**Hydroquinone**

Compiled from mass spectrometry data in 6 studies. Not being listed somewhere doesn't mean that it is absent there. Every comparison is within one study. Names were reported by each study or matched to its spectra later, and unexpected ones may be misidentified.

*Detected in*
  urine (Homo sapiens)  2 studies
  leaf (Agave americana)  1 study
  feces (Mus musculus)  1 study
  leaf (Nicotiana tabacum)  1 study
  grassland soil (microbial community)  1 study

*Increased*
  preventive D-lactate-free probiotic vs none, both with DSS colitis, in feces of adult C57BL/6J mice: 4.5-fold (n=10)
  therapeutic D-lactate-free probiotic vs none, both with DSS colitis, in feces of adult C57BL/6J mice: 6.4-fold (n=10)

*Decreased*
  DSS-induced colitis vs untreated control, in feces of adult C57BL/6J mice: 8.1-fold (n=8)